**MGDG 18:2_18:2**

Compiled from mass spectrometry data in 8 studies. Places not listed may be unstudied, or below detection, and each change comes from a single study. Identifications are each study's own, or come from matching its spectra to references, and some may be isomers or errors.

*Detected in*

- root (Arabidopsis thaliana)  2 studies
- shoot (Arabidopsis thaliana)  2 studies
- seed (Arabidopsis thaliana)  1 study
- seed (Camellia weiningensis)  1 study
- phloem (Populus tremula)  1 study
- cambium (Populus tremula)  1 study
- expanding xylem (Populus tremula)  1 study
- mature xylem (Populus tremula)  1 study
- cecal content (Rattus norvegicus)  1 study
- berry (Vitis vinifera)  1 study
- leaf (Zea mays)  1 study

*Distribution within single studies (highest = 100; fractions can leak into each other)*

- Populus tremula: mature xylem 100, phloem 64, cambium 37, expanding xylem 33

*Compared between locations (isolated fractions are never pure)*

- Populus tremula | mature xylem vs expanding xylem | 3-fold higher (n=5)